**Eriodictyol**

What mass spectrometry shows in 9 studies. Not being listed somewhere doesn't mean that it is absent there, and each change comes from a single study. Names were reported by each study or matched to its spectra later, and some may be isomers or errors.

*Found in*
- stem (Mentha canadensis) [1 study]
- cecal contents (Mus musculus) [1 study]
- grain (Oryza sativa) [1 study]
- root (Prunus mume with Prunus persica) [1 study]
- root (Prunus mume) [1 study]
- flower (Salix songarica) [1 study]
- leaf (Salix songarica) [1 study]
- root (Sorghum bicolor) [1 study]
- anther (Triticum aestivum with Fusarium graminearum) [1 study]
- cane (Vitis vinifera) [1 study]

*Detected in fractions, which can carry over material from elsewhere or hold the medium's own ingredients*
- cultured cells, culture medium (Saccharomyces cerevisiae) [1 study]

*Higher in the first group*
- black rice varieties vs brown rice varieties, in mature unmilled grains of Asian rice (Oryza sativa) varieties: 210-fold (n=4)
- red rice varieties vs brown rice varieties, in mature unmilled grains of Asian rice (Oryza sativa) varieties: 5-fold (n=4)
- black rice varieties vs red rice varieties, in mature unmilled grains of Asian rice (Oryza sativa) varieties: 32-fold (n=24)

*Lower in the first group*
- Prunus mume rootstock vs Prunus persica rootstock, in root graft interface of Prunus mume 'Longyan' grafted plants: 4.4-fold (n=6)